# TG 18:0_32:0

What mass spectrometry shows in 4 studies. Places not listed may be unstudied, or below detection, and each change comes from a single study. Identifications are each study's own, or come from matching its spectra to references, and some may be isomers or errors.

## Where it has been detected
N/TERT-1 cells (Homo sapiens) | 1 study
blood serum (Homo sapiens) | 1 study
blood plasma (Homo sapiens) | 1 study
EO771 cells (Mus musculus) | 1 study

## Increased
6 months after COVID-19 hospitalization vs healthy controls, in EDTA blood plasma of adults: 1.8-fold (n=28)

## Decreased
palmitoleic acid (5 µM, 2 days) vs DMSO, in mouse EO771 breast cancer cells: 5.4-fold (n=3)